FA 19:1

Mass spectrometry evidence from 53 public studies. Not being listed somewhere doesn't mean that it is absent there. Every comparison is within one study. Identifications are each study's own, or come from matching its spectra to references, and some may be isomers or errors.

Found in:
blood plasma (Homo sapiens): 13 studies
blood serum (Homo sapiens): 7 studies
blood serum (Mus musculus): 7 studies
feces (Homo sapiens): 3 studies
cecal contents (Mus musculus): 3 studies
breast milk (Homo sapiens): 2 studies
gastrocnemius muscle (Mus musculus): 2 studies
brain (Mus musculus): 2 studies
cultured cells (Escherichia coli): 1 study
feces (Felis catus): 1 study
HEK293 cells (Homo sapiens): 1 study
colostrum (Homo sapiens): 1 study
skin (Homo sapiens): 1 study
patient-derived xenograft tumor (Homo sapiens with Mus musculus): 1 study
breast tumor (Homo sapiens): 1 study
meconium (Homo sapiens): 1 study
glioblastoma xenograft (Homo sapiens with Mus musculus): 1 study
pancreas (Homo sapiens): 1 study
tear fluid (Mus musculus): 1 study
MSIE cells (Mus musculus): 1 study
lung (Mus musculus): 1 study
blood plasma (Mus musculus): 1 study
epididymal white adipose tissue (Mus musculus): 1 study
skeletal muscle (Mus musculus): 1 study
visceral white adipose tissue (Mus musculus): 1 study
embryonic stem cells (Mus musculus): 1 study
prostate (Mus musculus): 1 study
placenta (Mus musculus): 1 study
fetal serum (Mus musculus): 1 study
striatum (Mus musculus): 1 study
heart (Mus musculus): 1 study
quadriceps muscle (Mus musculus): 1 study
liver (Mus musculus): 1 study
feces (Mus musculus): 1 study
blood serum (Rattus norvegicus): 1 study
blood serum (Sus scrofa): 1 study

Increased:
acute GvHD onset vs no GvHD, both after allogeneic stem cell transplant [EDTA blood plasma of adults]: 2.4x (n=12)
transplant recipients at acute GvHD onset vs healthy sibling donors [EDTA blood plasma of adults]: 2.5x (n=12)
calorie restriction (fasted overnight) vs ad libitum feeding (not fasted) [blood serum of 87-week-old female C57BL/6J mice]: 2x (n=8)
calorie restriction in two meals (fasted overnight) vs ad libitum feeding (not fasted) [blood serum of 87-week-old female C57BL/6J mice]: 1.9x (n=8)
alimentary small cell lymphoma vs healthy [feces of pet cats]: 6.1x (n=11)
Hi-MYC vs wild type, both on control diet [dorsolateral prostate lobes of 24-week-old FVB mice]: 2.3x (n=6)
Hi-MYC vs wild type, both on high-fat diet [dorsolateral prostate lobes of 24-week-old FVB mice]: 2.6x (n=6)
acute wound edge day 7 vs unwounded skin [skin biopsies from the lower leg of older human adults]: 5.4x (n=13)
acute wound edge day 7 vs day 1 [skin biopsies from the lower leg of older human adults]: 3.5x (n=13)

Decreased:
high-fat diet vs control diet, both Hi-MYC [blood serum of 24-week-old FVB mice]: 1.6x (n=6)
Charles River (hyperparasitemia-susceptible) vs Jackson (resistant) vendor mice [blood serum of 7-week-old female C57BL/6 mice]: 1.8x (n=6)
antibiotic treatment vs untreated [feces of female C57BL/6J mice]: 1.5x (n=8)
ERRα knockout vs wild type [hearts of 15-week-old male FVB mice]: 1.6x (n=8)
PDAC tumor vs non-tumor pancreatic tissue [pancreatic tissue from patients with pancreatic ductal adenocarcinoma]: 2.9x (n=33)